3-Methoxytyrosine

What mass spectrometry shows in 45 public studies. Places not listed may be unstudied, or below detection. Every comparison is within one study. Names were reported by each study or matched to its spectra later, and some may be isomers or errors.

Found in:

blood plasma (Homo sapiens) [14 studies]
blood serum (Homo sapiens) [6 studies]
blood serum (Mus musculus) [6 studies]
urine (Homo sapiens) [3 studies]
breast milk (Homo sapiens) [2 studies]
blood plasma (Mus musculus) [2 studies]
brain (Mus musculus) [2 studies]
taproot (Beta vulgaris) [1 study]
blood plasma (Gallus gallus) [1 study]
blood plasma (Gallus gallus with Mycoplasma synoviae) [1 study]
H1792 cells (Homo sapiens) [1 study]
patient-derived xenograft tumor (Homo sapiens with Mus musculus) [1 study]
breast tumor (Homo sapiens) [1 study]
MCF-7 cells (Homo sapiens) [1 study]
MDA-MB-231 cells (Homo sapiens) [1 study]
glioblastoma xenograft (Homo sapiens with Mus musculus) [1 study]
feces (Mus musculus) [1 study]
gastrocnemius muscle (Mus musculus) [1 study]
lens fiber cells (Mus musculus) [1 study]
placenta (Mus musculus) [1 study]
fetal serum (Mus musculus) [1 study]
striatum (Mus musculus) [1 study]
liver (Mus musculus) [1 study]
blood serum (Rattus norvegicus) [1 study]
blood serum (Sus scrofa) [1 study]
heart (Sus scrofa) [1 study]

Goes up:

transplant recipients at acute GVHD onset vs healthy sibling donors, in human EDTA blood plasma from adults in HLA-identical sibling stem cell transplant pairs: 1.8-fold (n=26)
postnatal day 9 vs postnatal day 6, in lenses of wild-type C57BL/6J mice: 1.6-fold (n=4)